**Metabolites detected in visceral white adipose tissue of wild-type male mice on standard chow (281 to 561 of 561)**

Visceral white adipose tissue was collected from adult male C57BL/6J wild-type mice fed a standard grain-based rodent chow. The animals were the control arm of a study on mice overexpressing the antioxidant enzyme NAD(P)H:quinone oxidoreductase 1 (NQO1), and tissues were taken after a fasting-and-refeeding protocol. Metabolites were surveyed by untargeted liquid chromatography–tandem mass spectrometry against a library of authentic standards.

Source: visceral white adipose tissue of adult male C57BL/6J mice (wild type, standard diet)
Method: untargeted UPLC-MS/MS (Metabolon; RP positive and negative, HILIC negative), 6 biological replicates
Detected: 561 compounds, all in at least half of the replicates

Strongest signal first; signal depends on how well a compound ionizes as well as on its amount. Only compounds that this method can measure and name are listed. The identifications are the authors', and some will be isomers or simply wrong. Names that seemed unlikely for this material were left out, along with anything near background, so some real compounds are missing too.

Stachydrine; Ascorbic acid; 3-Phosphoglyceric acid; Mannose; 3-Hydroxybutyric acid; 1-Methyl-4-imidazoleacetic acid; N-Acetyltaurine; LPE P-18:1; PE P-18:1/18:1; Galactosylhydroxylysine; LPI 18:1; N-Acetylglucosamine or N-Acetylgalactosamine; Glutathione; 2-Aminoadipic acid; Phenol sulfate; CAR 6:0.
MG 22:6; 3-Methyl-2-oxobutanoic acid; Norepinephrine; PE P-18:0/18:2; SM 18:1;O2/16:0;O; CAR 20:1; LPC 16:1; CAR 20:4; Cer 18:1;O2/18:0; Sphinganine; Glycerophosphoserine; CAR 10:0;OH; N1-Methyl-2-pyridone-5-carboxamide; Ketoleucine; UDP-glucose; gamma-Glu-Thr.
Mead acid; CDP-choline; MG 20:3; SM 37:1;O2; 4-Guanidinobutanoic acid; Succinyladenosine; N-Acetylserine; Ethylmalonic acid; Cer 18:0;O2/16:0; Imidazoleacetic acid; Tauromuricholic acid; Retinol; SM 39:1;O2; 3-Aminoisobutyric acid; Inositol 1-phosphate; DG 18:2_20:4.
FA 22:1; p-Cresol sulfate; Phosphocreatine; DG 16:0_18:3; Ophthalmic acid; Deoxycytidine; Acetylglycine; MG 18:3; SM 18:1;O2/14:0 or SM 16:1;O2/16:0; Fructoselysine; Glutaric acid; Sedoheptulose; DG 18:1_20:4; SM 35:1;O2; Sedoheptulose 7-phosphate; PE P-18:0/18:1.
Serotonin; N6-Methyllysine; Sphingadienine; Homocitrulline; Benzoic acid; gamma-Glu-Glu; NAD+; MG 14:0: detected in 5 of 6; LPG 18:1; S-Adenosylhomocysteine; Indoxyl sulfate; gamma-Tocopherol or beta-Tocopherol; C-Glycosyltryptophan; Cer 38:1;O2; DG 18:0_18:2; Uracil.
3-Hydroxyadipic acid; FA 10:1; Betaine; FA 12:2; N-Acetylneuraminic acid; LPE P-18:0; CAR 12:0; Guanidinoethyl sulfonate; SM 36:0;O2; CAR 20:2; 3-Methyl-2-oxovaleric acid; Guanine; delta-Tocopherol; N-Acetylmethionine; Xanthosine; PC P-16:0/16:0.
Stearidonic acid; 12,13-DiHOME; Cholest-4-en-3-one; Tiglylcarnitine; Linoleoyl ethanolamide; 2,3-Dihydroxy-2-methylbutanoic acid; Methylsuccinic acid; N-Acetylhistidine; 3-Hydroxydecanoic acid; LPS 18:1; DG 14:0_18:1 or DG 16:0_16:1; HexCer 18:1;O2/16:0; FA 16:3; LPI 18:2; LPI 16:0; 4-Hydroxyphenyllactic acid.
SM 18:2;O2/18:1; Pyridoxamine; Galactitol: detected in 5 of 6; 3-Hydroxydodecanoic acid; DG 18:0_20:4; SM 40:3;O2; CAR 18:3; LPG 18:2; Tartronic acid; Nicotinamide riboside; N-Acetylasparagine; Glucose 6-phosphate: detected in 5 of 6; LPS 18:2; Kynurenine; N-Palmitoyltaurine; CAR 8:0.
PC 14:0_20:4; CDP-ethanolamine; Azelaic acid; UDP-galactose; Imidazolepropionic acid; 14-HDoHE or 17-HDoHE; SM 39:2;O2; CAR 20:3: detected in 5 of 6; 4-Hydroxybutyric acid: detected in 4 of 6; 5-Hydroxyindoleacetic acid; PC 16:1_18:3; Galactose 6-phosphate; Arabitol or Xylitol; Carboxyethyl-GABA: detected in 5 of 6; N-Oleoyl taurine; Leu-Ala.
Phe-Gly; FAD; DG 16:0_20:4; CAR 17:0; Pro-Hyp; Nicotinamide N-oxide; CAR 10:1: detected in 5 of 6; PC P-16:0/18:2: detected in 5 of 6; N1-Acetylspermidine or N8-Acetylspermidine; 9,10-DiHOME; Pyridoxal; Argininosuccinic acid; 2-Hydroxyadipic acid: detected in 5 of 6; 1-Ribosylimidazoleacetic acid; Pi-Methylimidazoleacetic acid; UDP-glucuronic acid.
3-Ureidoisobutyric acid; Trigonelline; Adenylosuccinic acid; N-Linoleoyltaurine; epsilon-(gamma-Glutamyl)lysine; MG 17:1; 2-Oxoadipic acid; 1-Methyladenosine; Leu-Gly; N-Acetylmethionine sulfoxide; N-Acetylarginine; gamma-Glu-Val; 4-Hydroxyphenylpyruvic acid; SM 18:2;O2/24:2; Ribose; Deoxyuridine.
Phenylacetylglycine; Val-Gln; DG 18:2_22:6; Palmitoleoyl ethanolamide; N5-Acetylornithine; Glutarylcarnitine: detected in 5 of 6; CAR 15:0; CAR 20:0; Leu-Gln: detected in 5 of 6; 3-Hydroxyisovaleric acid: detected in 4 of 6; FA 22:2; 3-Hydroxyoctanoic acid: detected in 5 of 6; PC P-16:0/18:1; FA 24:6: detected in 5 of 6; N-Acetyl-1-methylhistidine; Taurochenodeoxycholic acid.
CAR 12:1: detected in 5 of 6; 3-Methylglutaconic acid: detected in 5 of 6; Cystathionine; LPS 16:0; 2-Hydroxy-3-methylpentanoic acid; Indolelactic acid; SM 18:0;O2/22:0; 4-Pyridoxic acid: detected in 5 of 6; gamma-Glu-Ser; Pseudouridine; N-Acetylglucosaminylasparagine; 6-Phosphogluconic acid: detected in 5 of 6; N6-Carboxymethyllysine: detected in 5 of 6; Taurodeoxycholic acid: detected in 4 of 6; Riboflavin; 4-Vinylphenol sulfate.
DG 16:0_22:6; N-Acetylleucine; ADP-ribose: detected in 5 of 6; N-Acetylglucosamine 6-phosphate: detected in 5 of 6; Thiamine; Cer 32:1;O2; LPC 18:3; PC P-16:0/16:1; Tetradecanedioic acid; Cystine: detected in 5 of 6; S-Methylcysteine: detected in 5 of 6; Thiamine monophosphate: detected in 4 of 6; LPG 16:0: detected in 5 of 6; CAR 4:0;DC: detected in 3 of 6; Deoxycholic acid: detected in 4 of 6; Hexadecanedioic acid.
DG 18:3_18:3; Thymidine; Cer 40:2;O2; DG 32:1; N-Stearoyltaurine: detected in 5 of 6; LPG 18:0: detected in 3 of 6; CoA-glutathione: detected in 5 of 6; Pantetheine: detected in 5 of 6; gamma-Glu-Lys; Phosphoenolpyruvic acid: detected in 5 of 6; Cysteinesulfinic acid; 4-Hydroxynonenal glutathione; N-Acetylisoleucine: detected in 3 of 6; Methylguanidine: detected in 3 of 6; Oleoylcholine: detected in 4 of 6; Ribitol: detected in 4 of 6.
gamma-Glu-Ile: detected in 5 of 6; Biliverdin: detected in 4 of 6; 2-Hydroxydecanoic acid: detected in 5 of 6; Indole-3-carboxaldehyde; 3-Amino-2-piperidone: detected in 4 of 6; PE 16:0_16:0; CAR 10:0: detected in 4 of 6; 1-Carboxyethylvaline; Cytosine: detected in 4 of 6; Isovalerylglycine: detected in 4 of 6; SM 18:2;O2/23:1: detected in 5 of 6; cAMP; N-Acetylputrescine; gamma-Glu-Met: detected in 5 of 6; DG 16:0_16:0: detected in 5 of 6; 1-Carboxyethylleucine.
Tauroursodeoxycholic acid: detected in 5 of 6; 5-Methylthioribose: detected in 3 of 6; gamma-Glu-Leu; Adenosine 2'-phosphate: detected in 4 of 6; CAR 22:1: detected in 4 of 6; Dodecanedioic acid: detected in 5 of 6; Hexanoylglycine; 1-Carboxyethylphenylalanine; N-Acetylphenylalanine; NMN: detected in 4 of 6; Undecanedioic acid: detected in 4 of 6; 2-Hydroxyisocaproic acid: detected in 4 of 6; p-Cresol glucuronide: detected in 5 of 6; Pantetheine 4'-phosphate: detected in 5 of 6; CAR 22:0: detected in 4 of 6; Pyridoxamine 5'-phosphate: detected in 4 of 6.
7-Hydroxycholesterol: detected in 4 of 6; Dopamine: detected in 4 of 6; Palmitoylcholine: detected in 3 of 6; N-Acetyltryptophan: detected in 5 of 6; CAR 22:2: detected in 3 of 6; Cholic acid: detected in 3 of 6; CAR 24:0: detected in 3 of 6; N-Formylmethionine: detected in 4 of 6; 1-Carboxyethylisoleucine.